# Compounds annotated in Sangiovese red wines during bottle storage by positive-mode LC-MS

Twenty Sangiovese wines from vineyards across the Montalcino area of Tuscany were made separately, bottled, and kept for up to two years either in a temperature- and humidity-controlled cellar or in a warmer room mimicking home storage. Bottles were sampled every six months and analysed together by reversed-phase liquid chromatography with high-resolution mass spectrometry in positive ion mode. Compounds were annotated against standards where available and otherwise tentatively from accurate mass, fragments and databases. The list covers all wines and storage conditions together.

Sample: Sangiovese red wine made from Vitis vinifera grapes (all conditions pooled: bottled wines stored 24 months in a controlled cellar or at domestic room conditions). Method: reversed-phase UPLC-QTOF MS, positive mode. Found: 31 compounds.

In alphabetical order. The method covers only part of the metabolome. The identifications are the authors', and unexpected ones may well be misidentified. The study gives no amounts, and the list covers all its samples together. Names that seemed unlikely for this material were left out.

  Arginine
  Betaine
  Catechin
  Choline
  cis-Resveratrol
  Cyanidin 3-glucoside
  Cyanidin 3-O-(6-O-p-coumaroyl)glucoside
  Delphinidin 3-glucoside
  Epicatechin
  Epigallocatechin
  Gallocatechin
  Glutathione
  Hypoxanthine
  Isorhamnetin
  Kaempferol
  Laricitrin
  Leucine
  Malvidin 3-glucoside
  Myricetin
  Peonidin 3-glucoside
  Petunidin 3-glucoside
  Phenylalanine
  Polydatin
  Procyanidin B1
  Proline
  Quercetin
  Threonine
  Tryptophan
  Uracil
  Valine
  Xanthine

Positive mode picks up the grape anthocyanins well, since they carry a permanent positive charge, and the 3-glucosides of malvidin, delphinidin, petunidin, peonidin and cyanidin all appear along with a coumaroylated cyanidin glucoside. Flavan-3-ols such as catechin, epicatechin, gallocatechin and procyanidin B1 are present, as are flavonols including the methylated myricetin derivative laricitrin, the stilbenes cis-resveratrol and polydatin, and amino acids that remain from the grape must and yeast.